# PC 18:1

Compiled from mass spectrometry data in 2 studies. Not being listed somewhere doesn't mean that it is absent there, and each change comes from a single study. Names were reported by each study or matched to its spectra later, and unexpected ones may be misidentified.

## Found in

* hindgut (Cyprinus carpio)	1 study
* hindgut (Cyprinus carpio with Aeromonas hydrophila)	1 study
* feces (Mus musculus)	1 study